# Metabolite levels in mouse RAW 264.7 macrophages after Helicobacter pylori infection, with and without the CTH inhibitor aminooxyacetic acid

RAW 264.7 mouse macrophages were left uninfected or infected with the mouse-adapted Helicobacter pylori strain PMSS1 for 24 hours. They were then washed and kept for another 24 hours in fresh medium with antibiotics and extra methionine, with or without aminooxyacetic acid (AOAA). AOAA inhibits cystathionine γ-lyase (CTH), the reverse transsulfuration enzyme that infection induces, and it also blocks other pyridoxal 5'-phosphate–dependent enzymes. Cell extracts were surveyed by untargeted reverse-phase LC-MS in positive mode.

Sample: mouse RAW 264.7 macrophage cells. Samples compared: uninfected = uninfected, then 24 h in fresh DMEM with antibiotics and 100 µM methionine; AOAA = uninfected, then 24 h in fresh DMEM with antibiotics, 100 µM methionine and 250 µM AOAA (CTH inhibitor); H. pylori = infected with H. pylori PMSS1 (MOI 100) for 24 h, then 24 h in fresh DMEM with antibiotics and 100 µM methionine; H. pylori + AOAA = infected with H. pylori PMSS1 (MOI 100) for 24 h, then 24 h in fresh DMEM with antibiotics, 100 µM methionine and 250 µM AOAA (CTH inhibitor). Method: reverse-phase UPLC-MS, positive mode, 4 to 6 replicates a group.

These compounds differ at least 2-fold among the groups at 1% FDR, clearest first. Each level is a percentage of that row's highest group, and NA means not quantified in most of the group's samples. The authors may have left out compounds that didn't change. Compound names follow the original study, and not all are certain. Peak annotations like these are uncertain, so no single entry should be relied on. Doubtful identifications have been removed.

Putrescine: uninfected = 5, AOAA = 2, H. pylori = 100, H. pylori + AOAA = 52; Guanidoacetic acid: uninfected = 100, AOAA = 22, H. pylori = 5, H. pylori + AOAA = 7; Taurine: uninfected = 100, AOAA = 58, H. pylori = 13, H. pylori + AOAA = 15; CDP-choline: uninfected = 100, AOAA = 19, H. pylori = 9, H. pylori + AOAA = 28; Pyridoxal 5'-phosphate: uninfected = 100, AOAA = 35, H. pylori = 29, H. pylori + AOAA = 4; Adenine: uninfected = 100, AOAA = 35, H. pylori = 23, H. pylori + AOAA = 18; gamma-Glu-Cys: uninfected = 75, AOAA = 100, H. pylori = 36, H. pylori + AOAA = 63; Spermine: uninfected = 20, AOAA = 100, H. pylori = 43, H. pylori + AOAA = 30; Creatinine: uninfected = 100, AOAA = 77, H. pylori = 38, H. pylori + AOAA = 43.

Putrescine is highest in infected cells and low in both uninfected groups, which fits the link between CTH induction and polyamine imbalance. Guanidoacetic acid, taurine and CDP-choline all peak in uninfected, untreated cells. Pyridoxal 5'-phosphate falls with AOAA alone and is lowest in infected cells given AOAA, consistent with AOAA's known reaction with this cofactor.